**TG 14:0_36:1**

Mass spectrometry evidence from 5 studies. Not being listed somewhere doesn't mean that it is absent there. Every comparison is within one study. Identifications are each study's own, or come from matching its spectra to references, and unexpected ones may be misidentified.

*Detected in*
- N/TERT-1 cells (Homo sapiens): 1 study
- blood serum (Homo sapiens): 1 study
- blood plasma (Homo sapiens): 1 study
- breast cancer cell lines (Homo sapiens): 1 study
- EO771 cells (Mus musculus): 1 study

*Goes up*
- 6-month convalescence vs acute COVID-19, in EDTA blood plasma of adults: 1.7× (n=117)

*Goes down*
- palmitoleic acid (5 µM, 2 days) vs DMSO, in mouse EO771 breast cancer cells: 1.7× (n=3)